**Lariciresinol**

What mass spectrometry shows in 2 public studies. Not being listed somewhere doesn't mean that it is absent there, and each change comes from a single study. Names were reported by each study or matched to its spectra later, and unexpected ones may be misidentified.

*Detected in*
- root (Arabidopsis thaliana) [1 study]
- leaf (Osmanthus fragrans) [1 study]

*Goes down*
- rsl2 rsl4 double mutant vs wild type Col-0, in roots of soil-grown Arabidopsis thaliana plants: 3.8× (n=3)